Leaf versus fine-root metabolites of red fescue (Festuca rubra) in a grassland biodiversity experiment

Red fescue is a fine-leaved perennial grass. Here it was harvested at peak biomass from plots of a grassland biodiversity experiment near Jena, Germany, whose plots hold one to sixty sown species. Leaves and washed fine roots from the same individuals were extracted in aqueous methanol and analysed by reversed-phase LC-MS in positive mode, with all diversity levels combined. Annotations were predicted by software from MS/MS spectra and are tentative.

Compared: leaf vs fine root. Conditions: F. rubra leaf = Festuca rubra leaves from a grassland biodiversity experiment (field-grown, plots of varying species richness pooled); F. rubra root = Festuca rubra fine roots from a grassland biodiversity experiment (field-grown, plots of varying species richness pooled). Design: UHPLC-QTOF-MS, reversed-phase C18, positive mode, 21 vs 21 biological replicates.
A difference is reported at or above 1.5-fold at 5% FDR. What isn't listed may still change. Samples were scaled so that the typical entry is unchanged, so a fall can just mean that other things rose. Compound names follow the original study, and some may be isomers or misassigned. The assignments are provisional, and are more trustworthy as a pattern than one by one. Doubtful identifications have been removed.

Of 60 compounds tested, 8 were higher and 3 lower in “F. rubra leaf” than in “F. rubra root”.

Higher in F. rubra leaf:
• 3-O-Feruloylquinic acid [9.3-fold, 21/21 agree, q=8e-11]
• Sinapoyl glucoside [7.3-fold, 21/21 agree, q=1e-14]
• LPE 18:3 [3.9-fold, 21/21 agree, q=1e-12]
• 13-HOTrE [3.3-fold, 21/21 agree, q=2e-12]
• Tyrosine [2.4-fold, 21/21 agree, q=1e-10]
• MGMG 18:2 [2.2-fold, 15/16 agree, q=9e-05]
• Ser-Ile [1.9-fold, 16/19 agree, q=0.02]
• Adenine [1.6-fold, 17/21 agree, q=0.001]

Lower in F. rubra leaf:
• Glutamine [9.1-fold, 19/19 agree, q=6e-19]
• Stachydrine [7.5-fold, 21/21 agree, q=5e-09]
• p-Coumaroylputrescine [3.4-fold, 10/10 agree, q=1e-07]

On the leaf side are phenylpropanoid conjugates (3-O-feruloylquinic acid, sinapoyl glucoside) together with the linolenate-derived LPE 18:3 and 13-HOTrE. Glutamine, stachydrine and p-coumaroylputrescine are higher in fine roots. Roots were washed out of soil, so modest differences deserve caution.